== Naringenin chalcone ==

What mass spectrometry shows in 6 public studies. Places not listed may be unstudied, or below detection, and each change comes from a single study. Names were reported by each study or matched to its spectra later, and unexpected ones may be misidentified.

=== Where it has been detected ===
- seed coat (Camellia lanceoleosa)	1 study
- seed kernel (Camellia lanceoleosa)	1 study
- leaf (Camellia sinensis)	1 study
- xylem (Dalbergia odorifera)	1 study
- leaf (Nicotiana tabacum)	1 study
- needle (Pinus nigra)	1 study
- petal (Rosa chinensis)	1 study

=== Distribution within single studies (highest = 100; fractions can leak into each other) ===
- Camellia lanceoleosa: seed coat 100, seed kernel 6, leaf 4, flower 4, down to root 1

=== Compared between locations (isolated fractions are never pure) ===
- Camellia lanceoleosa | root vs leaf | 3× lower (n=3)
- Camellia lanceoleosa | seed kernel vs seed coat | 16× lower (n=3)
- Camellia lanceoleosa | stem vs leaf | 2.2× lower (n=3)